Title: Serum fatty acids and lysophospholipids in HBeAg-positive immune active chronic hepatitis B versus healthy adults

In the immune active phase of chronic hepatitis B, patients are HBeAg-positive, carry more than 2,000 IU/ml of viral DNA and have raised ALT, reflecting immune-mediated liver injury. Serum from untreated patients in this phase was compared with serum from healthy adults. The comparison used a targeted negative-mode panel of free fatty acids and lysophospholipids.

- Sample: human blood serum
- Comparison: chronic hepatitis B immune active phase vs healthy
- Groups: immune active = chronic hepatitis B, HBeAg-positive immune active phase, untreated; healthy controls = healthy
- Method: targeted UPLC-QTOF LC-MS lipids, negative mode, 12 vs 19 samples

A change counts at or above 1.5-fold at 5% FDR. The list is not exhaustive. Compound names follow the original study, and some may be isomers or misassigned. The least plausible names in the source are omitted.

Of 38 compounds tested, 1 was higher and 2 lower in “immune active” than in “healthy controls”.

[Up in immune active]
Name	Fold change
LPC O-18:1	1.5-fold

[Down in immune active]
Name	Fold change
LPC 18:3	1.8-fold
LPC 14:0	1.6-fold

A lipid that was higher in patients is an ether-linked lysophosphatidylcholine, LPC O-18:1. LPC 18:3 and LPC 14:0 were both lower in patients.